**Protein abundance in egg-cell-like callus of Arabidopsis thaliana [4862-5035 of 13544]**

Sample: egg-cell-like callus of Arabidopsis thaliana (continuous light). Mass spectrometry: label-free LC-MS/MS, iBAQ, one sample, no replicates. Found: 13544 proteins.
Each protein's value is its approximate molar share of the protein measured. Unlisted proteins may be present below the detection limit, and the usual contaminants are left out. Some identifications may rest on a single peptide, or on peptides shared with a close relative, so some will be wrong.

{"rank": 4862, "gene": "At1g17620", "protein": "(thale cress) hypothetical protein", "share (ppm)": 19}
{"rank": 4863, "gene": "APUM12", "protein": "Pumilio homolog 12", "share (ppm)": 19}
{"rank": 4864, "gene": "At1g52320", "protein": "Kinesin-like protein", "share (ppm)": 19}
{"rank": 4865, "gene": "PBL16", "protein": "Probable serine/threonine-protein kinase PBL16", "share (ppm)": 19}
{"rank": 4866, "gene": "DPL1", "protein": "Sphingosine-1-phosphate lyase", "share (ppm)": 19}
{"rank": 4867, "gene": "At1g15370", "protein": "Coatomer subunit zeta", "share (ppm)": 19}
{"rank": 4868, "gene": "At3g12010", "protein": "C18orf8", "share (ppm)": 19}
{"rank": 4869, "gene": "ELC", "protein": "Protein ELC", "share (ppm)": 19}
{"rank": 4870, "gene": "At2g48020", "protein": "Sugar transporter ERD6-like 7", "share (ppm)": 19}
{"rank": 4871, "gene": "HTT4", "protein": "Protein HEAT-INDUCED TAS1 TARGET 4", "share (ppm)": 19}
{"rank": 4872, "gene": "At4g11410", "protein": "NAD(P)-binding Rossmann-fold superfamily protein", "share (ppm)": 19}
{"rank": 4873, "gene": "CHR5", "protein": "Protein CHROMATIN REMODELING 5", "share (ppm)": 19}
{"rank": 4874, "gene": "At4g26860", "protein": "Pyridoxal phosphate homeostasis protein", "share (ppm)": 19}
{"rank": 4875, "gene": "HMGB5", "protein": "High mobility group B protein 5", "share (ppm)": 19}
{"rank": 4876, "gene": "At1g25375", "protein": "Metallo-hydrolase/oxidoreductase superfamily protein", "share (ppm)": 19}
{"rank": 4877, "gene": "At1g48110", "protein": "Uncharacterized protein At1g48110", "share (ppm)": 19}
{"rank": 4878, "gene": "UGT71C3", "protein": "UDP-glycosyltransferase 71C3", "share (ppm)": 19}
{"rank": 4879, "gene": "TOPP4", "protein": "Serine/threonine-protein phosphatase PP1 isozyme 4", "share (ppm)": 19}
{"rank": 4880, "gene": "TIC", "protein": "Protein TIME FOR COFFEE", "share (ppm)": 19}
{"rank": 4881, "gene": "At1g11240", "protein": "Ribosomal RNA-processing protein 17", "share (ppm)": 19}
{"rank": 4882, "gene": "At2g19780", "protein": "Cell wall hydroxyproline-rich glycoprotein", "share (ppm)": 19}
{"rank": 4883, "gene": "At1g12160", "protein": "Flavin-containing monooxygenase FMO GS-OX-like 1", "share (ppm)": 19}
{"rank": 4884, "gene": "AT1G79070", "protein": "", "share (ppm)": 19}
{"rank": 4885, "gene": "NPY1", "protein": "Phototropic-responsive NPH3 family protein NPY1", "share (ppm)": 19}
{"rank": 4886, "gene": "At2g15220", "protein": "Plant basic secretory protein (BSP) family protein", "share (ppm)": 19}
{"rank": 4887, "gene": "At5g66830", "protein": "Putative F-box protein At5g66830", "share (ppm)": 19}
{"rank": 4888, "gene": "VTI11", "protein": "Vesicle transport v-SNARE 11", "share (ppm)": 19}
{"rank": 4889, "gene": "DCP2", "protein": "mRNA-decapping enzyme subunit 2", "share (ppm)": 19}
{"rank": 4890, "gene": "VIPP1", "protein": "Membrane-associated protein VIPP1, chloroplastic", "share (ppm)": 19}
{"rank": 4891, "gene": "At5g53930", "protein": "Uncharacterized protein", "share (ppm)": 19}
{"rank": 4892, "gene": "CYP734A1", "protein": "Cytochrome P450 734A1", "share (ppm)": 19}
{"rank": 4893, "gene": "AT5G10200", "protein": "", "share (ppm)": 19}
{"rank": 4894, "gene": "At3g19184", "protein": "B3 domain-containing protein At3g19184", "share (ppm)": 19}
{"rank": 4895, "gene": "At4g32050", "protein": "Neurochondrin family protein", "share (ppm)": 19}
{"rank": 4896, "gene": "MS3", "protein": "5-methyltetrahydropteroyltriglutamate--homocysteine methyltransferase 3, chloroplastic", "share (ppm)": 19}
{"rank": 4897, "gene": "At1g22440", "protein": "Alcohol dehydrogenase-like 2", "share (ppm)": 19}
{"rank": 4898, "gene": "UMK2", "protein": "Probable UMP-CMP kinase 2", "share (ppm)": 19}
{"rank": 4899, "gene": "At3g02220", "protein": "Small acidic-like protein", "share (ppm)": 19}
{"rank": 4900, "gene": "At4g17270", "protein": "Putative MO25-like protein At4g17270", "share (ppm)": 19}
{"rank": 4901, "gene": "At1g71850", "protein": "F14O23.23 protein", "share (ppm)": 19}
{"rank": 4902, "gene": "At4g17650", "protein": "(thale cress) hypothetical protein", "share (ppm)": 19}
{"rank": 4903, "gene": "At1g29960", "protein": "Peptidase S26 domain-containing protein", "share (ppm)": 19}
{"rank": 4904, "gene": "At3g60360", "protein": "Probable U3 small nucleolar RNA-associated protein 11", "share (ppm)": 19}
{"rank": 4905, "gene": "CIP4.1", "protein": "", "share (ppm)": 19}
{"rank": 4906, "gene": "At3g48440", "protein": "Zinc finger CCCH domain-containing protein 43", "share (ppm)": 19}
{"rank": 4907, "gene": "DCI1", "protein": "Delta(3,5)-Delta(2,4)-dienoyl-CoA isomerase, peroxisomal", "share (ppm)": 19}
{"rank": 4908, "gene": "CRTISO", "protein": "Prolycopene isomerase, chloroplastic", "share (ppm)": 19}
{"rank": 4909, "gene": "ELP6", "protein": "Elongator complex protein 6", "share (ppm)": 19}
{"rank": 4910, "gene": "SOG1", "protein": "SUPPRESSOR OF GAMMA RESPONSE 1", "share (ppm)": 19}
{"rank": 4911, "gene": "At1g23110", "protein": "Fold protein", "share (ppm)": 19}
{"rank": 4912, "gene": "At5g47840", "protein": "Adenylate kinase 2, chloroplastic", "share (ppm)": 19}
{"rank": 4913, "gene": "LIP1", "protein": "Lipoyl synthase, mitochondrial", "share (ppm)": 19}
{"rank": 4914, "gene": "AT5G16550", "protein": "", "share (ppm)": 19}
{"rank": 4915, "gene": "TIC214", "protein": "Protein TIC 214", "share (ppm)": 19}
{"rank": 4916, "gene": "CCZ1B", "protein": "Vacuolar fusion protein CCZ1 homolog B", "share (ppm)": 18}
{"rank": 4917, "gene": "CAMTA6", "protein": "Calmodulin-binding transcription activator 6", "share (ppm)": 18}
{"rank": 4918, "gene": "At3g33530", "protein": "Transducin family protein / WD-40 repeat family protein", "share (ppm)": 18}
{"rank": 4919, "gene": "ARL8C", "protein": "ADP-ribosylation factor-like protein 8c", "share (ppm)": 18}
{"rank": 4920, "gene": "SAC3A", "protein": "SAC3 family protein A", "share (ppm)": 18}
{"rank": 4921, "gene": "At1g12850", "protein": "At1g12850/F13K23_8", "share (ppm)": 18}
{"rank": 4922, "gene": "EIF3B-2", "protein": "", "share (ppm)": 18}
{"rank": 4923, "gene": "ASG2", "protein": "Protein ALTERED SEED GERMINATION 2", "share (ppm)": 18}
{"rank": 4924, "gene": "At1g27595", "protein": "Symplekin", "share (ppm)": 18}
{"rank": 4925, "gene": "VTI12", "protein": "Vesicle transport v-SNARE 12", "share (ppm)": 18}
{"rank": 4926, "gene": "TPS10", "protein": "Probable alpha,alpha-trehalose-phosphate synthase [UDP-forming] 10", "share (ppm)": 18}
{"rank": 4927, "gene": "EC1.5", "protein": "Egg cell-secreted protein 1.5", "share (ppm)": 18}
{"rank": 4928, "gene": "At4g12980", "protein": "Cytochrome b561 and DOMON domain-containing protein At4g12980", "share (ppm)": 18}
{"rank": 4929, "gene": "APC8", "protein": "Anaphase-promoting complex subunit 8", "share (ppm)": 18}
{"rank": 4930, "gene": "PES1", "protein": "Phytyl ester synthase 1, chloroplastic", "share (ppm)": 18}
{"rank": 4931, "gene": "MTV1", "protein": "Protein MODIFIED TRANSPORT TO THE VACUOLE 1", "share (ppm)": 18}
{"rank": 4932, "gene": "At4g12230", "protein": "Maspardin", "share (ppm)": 18}
{"rank": 4933, "gene": "LCV2", "protein": "Protein LIKE COV 2", "share (ppm)": 18}
{"rank": 4934, "gene": "At2g31340", "protein": "Emb1381", "share (ppm)": 18}
{"rank": 4935, "gene": "At5g51140", "protein": "RNA pseudouridine synthase 7", "share (ppm)": 18}
{"rank": 4936, "gene": "GN", "protein": "ARF guanine-nucleotide exchange factor GNOM", "share (ppm)": 18}
{"rank": 4937, "gene": "At3g26380", "protein": "Alpha-galactosidase", "share (ppm)": 18}
{"rank": 4938, "gene": "PSRP2", "protein": "Small ribosomal subunit protein cS22", "share (ppm)": 18}
{"rank": 4939, "gene": "At2g31710", "protein": "Vacuolar ATPase assembly integral membrane protein VMA21 homolog", "share (ppm)": 18}
{"rank": 4940, "gene": "TOM1", "protein": "Tobamovirus multiplication protein 1", "share (ppm)": 18}
{"rank": 4941, "gene": "At3g20650", "protein": "mRNA cap guanine-N(7) methyltransferase 1", "share (ppm)": 18}
{"rank": 4942, "gene": "At4g18372", "protein": "Small nuclear ribonucleoprotein family protein", "share (ppm)": 18}
{"rank": 4943, "gene": "CHLI2", "protein": "Magnesium-chelatase subunit ChlI-2, chloroplastic", "share (ppm)": 18}
{"rank": 4944, "gene": "At4g12100", "protein": "Cullin-like protein 5", "share (ppm)": 18}
{"rank": 4945, "gene": "At1g27900", "protein": "Probable pre-mRNA-splicing factor ATP-dependent RNA helicase DEAH4", "share (ppm)": 18}
{"rank": 4946, "gene": "DGK3", "protein": "Diacylglycerol kinase 3", "share (ppm)": 18}
{"rank": 4947, "gene": "At1g74530", "protein": "At1g74530", "share (ppm)": 18}
{"rank": 4948, "gene": "At3g02320", "protein": "tRNA (guanine(26)-N(2))-dimethyltransferase 2", "share (ppm)": 18}
{"rank": 4949, "gene": "At5g13200", "protein": "GEM-like protein 5", "share (ppm)": 18}
{"rank": 4950, "gene": "PSD1", "protein": "Phosphatidylserine decarboxylase proenzyme 1, mitochondrial", "share (ppm)": 18}
{"rank": 4951, "gene": "At5g18230", "protein": "Uncharacterized protein At5g18230", "share (ppm)": 18}
{"rank": 4952, "gene": "RPS2D", "protein": "Small ribosomal subunit protein uS5w", "share (ppm)": 18}
{"rank": 4953, "gene": "UGE4", "protein": "UDP-glucose 4-epimerase 4", "share (ppm)": 18}
{"rank": 4954, "gene": "At1g77480", "protein": "Aspartic proteinase Asp1", "share (ppm)": 18}
{"rank": 4955, "gene": "At3g01410", "protein": "Polynucleotidyl transferase, ribonuclease H-like superfamily protein", "share (ppm)": 18}
{"rank": 4956, "gene": "OEP21A", "protein": "Outer envelope pore protein 21A, chloroplastic", "share (ppm)": 18}
{"rank": 4957, "gene": "PDIL1-5", "protein": "Protein disulfide isomerase-like 1-5", "share (ppm)": 18}
{"rank": 4958, "gene": "DF1", "protein": "Trihelix transcription factor DF1", "share (ppm)": 18}
{"rank": 4959, "gene": "At1g65985", "protein": "Uncharacterized protein At1g65985", "share (ppm)": 18}
{"rank": 4960, "gene": "ETL1", "protein": "Protein CHROMATIN REMODELING 19", "share (ppm)": 18}
{"rank": 4961, "gene": "OBE2", "protein": "Protein OBERON 2", "share (ppm)": 18}
{"rank": 4962, "gene": "MRF2", "protein": "MA3 DOMAIN-CONTAINING TRANSLATION REGULATORY FACTOR 2", "share (ppm)": 18}
{"rank": 4963, "gene": "MOC1", "protein": "Holliday junction resolvase MOC1, chloroplastic", "share (ppm)": 18}
{"rank": 4964, "gene": "AT1G45231", "protein": "", "share (ppm)": 18}
{"rank": 4965, "gene": "At2g17830", "protein": "F-box protein At2g17830", "share (ppm)": 18}
{"rank": 4966, "gene": "At5g48840", "protein": "Pantoate--beta-alanine ligase", "share (ppm)": 18}
{"rank": 4967, "gene": "SEC23E", "protein": "Protein transport protein SEC23 E", "share (ppm)": 18}
{"rank": 4968, "gene": "At2g35820", "protein": "Uncharacterized protein At2g35820", "share (ppm)": 18}
{"rank": 4969, "gene": "At4g27120", "protein": "DDRGK domain-containing protein 1", "share (ppm)": 18}
{"rank": 4970, "gene": "ASN3", "protein": "Asparagine synthetase [glutamine-hydrolyzing] 3", "share (ppm)": 18}
{"rank": 4971, "gene": "At3g06610", "protein": "DNA-binding enhancer protein-like protein", "share (ppm)": 18}
{"rank": 4972, "gene": "RBL4", "protein": "RHOMBOID-like protein 4", "share (ppm)": 18}
{"rank": 4973, "gene": "AT5G16280", "protein": "", "share (ppm)": 18}
{"rank": 4974, "gene": "PPC3", "protein": "Phosphoenolpyruvate carboxylase 3", "share (ppm)": 18}
{"rank": 4975, "gene": "At2g23930", "protein": "Probable small nuclear ribonucleoprotein G", "share (ppm)": 18}
{"rank": 4976, "gene": "GET1", "protein": "Protein GET1", "share (ppm)": 18}
{"rank": 4977, "gene": "At4g08230", "protein": "Glycine-rich protein", "share (ppm)": 18}
{"rank": 4978, "gene": "At5g27330", "protein": "(thale cress) hypothetical protein", "share (ppm)": 18}
{"rank": 4979, "gene": "At5g67220", "protein": "tRNA-dihydrouridine(16/17) synthase [NAD(P)(+)]", "share (ppm)": 18}
{"rank": 4980, "gene": "GRIK1", "protein": "Serine/threonine-protein kinase GRIK1", "share (ppm)": 18}
{"rank": 4981, "gene": "At2g44360", "protein": "Ecotropic viral integration site protein", "share (ppm)": 18}
{"rank": 4982, "gene": "PLDALPHA2", "protein": "Phospholipase D alpha 2", "share (ppm)": 18}
{"rank": 4983, "gene": "MPK8", "protein": "Mitogen-activated protein kinase 8", "share (ppm)": 18}
{"rank": 4984, "gene": "UGT74F2", "protein": "UDP-glycosyltransferase 74F2", "share (ppm)": 18}
{"rank": 4985, "gene": "TCHQD", "protein": "Glutathione S-transferase TCHQD", "share (ppm)": 18}
{"rank": 4986, "gene": "At3g19895", "protein": "PUB 62/63 C-terminal domain-containing protein", "share (ppm)": 18}
{"rank": 4987, "gene": "RABA5E", "protein": "Ras-related protein RABA5e", "share (ppm)": 18}
{"rank": 4988, "gene": "At2g36480", "protein": "Uncharacterized protein At2g36480", "share (ppm)": 18}
{"rank": 4989, "gene": "ZW10", "protein": "Centromere/kinetochore protein zw10 homolog", "share (ppm)": 18}
{"rank": 4990, "gene": "At1g21660", "protein": "AT1G21660 protein", "share (ppm)": 18}
{"rank": 4991, "gene": "MIP3", "protein": "Sec1 family domain-containing protein MIP3", "share (ppm)": 18}
{"rank": 4992, "gene": "At2g32030", "protein": "Acyl-CoA N-acyltransferases (NAT) superfamily protein", "share (ppm)": 18}
{"rank": 4993, "gene": "At1g48460", "protein": "Uncharacterized protein", "share (ppm)": 18}
{"rank": 4994, "gene": "At4g33140", "protein": "AT4g33140/F4I10_70", "share (ppm)": 18}
{"rank": 4995, "gene": "At5g11330", "protein": "FAD-binding domain-containing protein", "share (ppm)": 18}
{"rank": 4996, "gene": "At1g47640", "protein": "BOS complex subunit TMEM147", "share (ppm)": 18}
{"rank": 4997, "gene": "PLP2", "protein": "Patatin-like protein 2", "share (ppm)": 18}
{"rank": 4998, "gene": "AT5G62030", "protein": "", "share (ppm)": 18}
{"rank": 4999, "gene": "At1g11800", "protein": "At1g11800/F25C20_3", "share (ppm)": 18}
{"rank": 5000, "gene": "At2g16595", "protein": "Translocon-associated protein subunit alpha", "share (ppm)": 18}
{"rank": 5001, "gene": "At3g04950", "protein": "SEC-C motif protein", "share (ppm)": 18}
{"rank": 5002, "gene": "At5g48335", "protein": "At5g48335", "share (ppm)": 18}
{"rank": 5003, "gene": "At1g59960", "protein": "NADP-dependent oxidoreductase domain-containing protein", "share (ppm)": 18}
{"rank": 5004, "gene": "LSG1-1", "protein": "GTPase LSG1-1", "share (ppm)": 18}
{"rank": 5005, "gene": "NDA2", "protein": "Internal alternative NAD(P)H-ubiquinone oxidoreductase A2, mitochondrial", "share (ppm)": 18}
{"rank": 5006, "gene": "AHL2", "protein": "AT-hook motif nuclear-localized protein 2", "share (ppm)": 18}
{"rank": 5007, "gene": "AT5G42830", "protein": "", "share (ppm)": 18}
{"rank": 5008, "gene": "PDCB5", "protein": "PLASMODESMATA CALLOSE-BINDING PROTEIN 5", "share (ppm)": 18}
{"rank": 5009, "gene": "ESD4", "protein": "Ubiquitin-like-specific protease ESD4", "share (ppm)": 18}
{"rank": 5010, "gene": "D2HGDH", "protein": "D-2-hydroxyglutarate dehydrogenase, mitochondrial", "share (ppm)": 18}
{"rank": 5011, "gene": "PP2B11", "protein": "F-box protein PP2-B11", "share (ppm)": 18}
{"rank": 5012, "gene": "POT3", "protein": "Potassium transporter 3", "share (ppm)": 18}
{"rank": 5013, "gene": "PTI13", "protein": "PTI1-like tyrosine-protein kinase 3", "share (ppm)": 18}
{"rank": 5014, "gene": "PRA1F3", "protein": "PRA1 family protein F3", "share (ppm)": 18}
{"rank": 5015, "gene": "AP3BA", "protein": "AP3-complex subunit beta-A", "share (ppm)": 18}
{"rank": 5016, "gene": "At2g39670", "protein": "Radical SAM superfamily protein", "share (ppm)": 18}
{"rank": 5017, "gene": "HEN1", "protein": "Small RNA 2'-O-methyltransferase", "share (ppm)": 18}
{"rank": 5018, "gene": "APC3", "protein": "Calcium-dependent mitochondrial ATP-magnesium/phosphate carrier protein 3", "share (ppm)": 18}
{"rank": 5019, "gene": "BHLH81", "protein": "Transcription factor bHLH81", "share (ppm)": 18}
{"rank": 5020, "gene": "At1g76060", "protein": "Uncharacterized protein At1g76060", "share (ppm)": 18}
{"rank": 5021, "gene": "ABCF5", "protein": "ABC transporter F family member 5", "share (ppm)": 18}
{"rank": 5022, "gene": "RCF3", "protein": "RNA-binding KH domain-containing protein RCF3", "share (ppm)": 18}
{"rank": 5023, "gene": "At3g55600", "protein": "At3g55600", "share (ppm)": 18}
{"rank": 5024, "gene": "RABA2D", "protein": "Ras-related protein RABA2d", "share (ppm)": 18}
{"rank": 5025, "gene": "MSL6", "protein": "Mechanosensitive ion channel protein 6", "share (ppm)": 18}
{"rank": 5026, "gene": "At1g75760", "protein": "ER lumen protein retaining receptor family protein", "share (ppm)": 18}
{"rank": 5027, "gene": "AAE1", "protein": "Butanoate--CoA ligase AAE1", "share (ppm)": 18}
{"rank": 5028, "gene": "RNS2", "protein": "Ribonuclease 2", "share (ppm)": 18}
{"rank": 5029, "gene": "SNL2", "protein": "Paired amphipathic helix protein Sin3-like 2", "share (ppm)": 18}
{"rank": 5030, "gene": "At3g25120", "protein": "At2g45250", "share (ppm)": 18}
{"rank": 5031, "gene": "At3g07570", "protein": "Cytochrome b561 and DOMON domain-containing protein At3g07570", "share (ppm)": 18}
{"rank": 5032, "gene": "TAF6", "protein": "Transcription initiation factor TFIID subunit 6", "share (ppm)": 18}
{"rank": 5033, "gene": "At1g12650", "protein": "rRNA biogenesis protein RRP36", "share (ppm)": 18}
{"rank": 5034, "gene": "ARP3", "protein": "Actin-related protein 3", "share (ppm)": 18}
{"rank": 5035, "gene": "At4g33945", "protein": "Armadillo repeat-containing protein 6", "share (ppm)": 18}